Title: Apigenin 7-glucuronide

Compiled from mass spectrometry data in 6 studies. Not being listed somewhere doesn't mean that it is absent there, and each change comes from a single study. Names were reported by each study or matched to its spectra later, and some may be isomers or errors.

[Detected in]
* leaf (Bromus erectus); 1 study
* leaf (Lathyrus pratensis); 1 study
* thallus (Mannia fragrans); 1 study
* leaf (Medicago sativa); 1 study
* leaf (Medicago truncatula); 1 study
* leaf (Medicago x varia); 1 study
* stem (Mentha canadensis); 1 study
* leaf (Plantago lanceolata); 1 study
* thallus (Riccia bifurca); 1 study
* thallus (Riccia canaliculata); 1 study
* thallus (Riccia cavernosa); 1 study
* thallus (Riccia subbifurca); 1 study
* flower (Vitex negundo); 1 study
* leaf (Vitex negundo); 1 study

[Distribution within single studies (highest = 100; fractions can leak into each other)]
* Vitex negundo: flower 100, leaf 22, stem 1

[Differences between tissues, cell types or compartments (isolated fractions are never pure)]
* flower vs stem [Vitex negundo]: 160× higher (n=3)
* flower vs leaf [Vitex negundo]: 4.5× higher (n=3)
* stem vs leaf [Vitex negundo]: 35× lower (n=3)